## Small molecules in serum-free DMEM conditioned by Enterococcus faecalis (LC-MS, negative mode)

Enterococcus faecalis, a gut commensal and opportunistic pathogen, was grown to mid-log phase, washed, and held in serum-free DMEM for 48 hours at 37 °C. The cell-free, filtered medium was collected as a candidate microbial product for bladder cancer immunotherapy. Its small molecules were profiled by reverse-phase LC-MS in negative ion mode.

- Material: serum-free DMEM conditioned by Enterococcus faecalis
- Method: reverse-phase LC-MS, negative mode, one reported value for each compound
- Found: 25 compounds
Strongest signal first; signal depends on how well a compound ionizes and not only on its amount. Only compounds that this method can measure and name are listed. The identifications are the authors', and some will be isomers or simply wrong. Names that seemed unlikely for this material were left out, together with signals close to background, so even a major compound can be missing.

Rank	Compound
1	Pyroglutamic acid
2	2-Hydroxyisocaproic acid
3	Phenyllactic acid
4	N-Acetylornithine
5	Pantothenic acid
6	Glutamic acid
7	Succinic acid
8	Folic acid
9	Pyridoxine
10	Glutamine
11	Phenylalanine
12	Citramalic acid
13	2-Oxoglutaric acid
14	Tryptophan
15	Ketoleucine
16	4-Hydroxyphenyllactic acid
17	Leucine
18	N-Acetylglutamic acid
19	Gluconic acid
20	Aspartic acid
21	Glucose 6-phosphate
22	Carbamoylaspartic acid
23	Nicotinic acid
24	Glucose
25	Indolelactic acid

2-Hydroxyisocaproic acid and phenyllactic acid rank near the top. These are reduction products of leucine and phenylalanine made by lactic acid bacteria. N-acetylornithine, N-acetylglutamic acid and carbamoylaspartic acid are intermediates of arginine and pyrimidine synthesis, and the vitamins and amino acids come largely from the DMEM itself.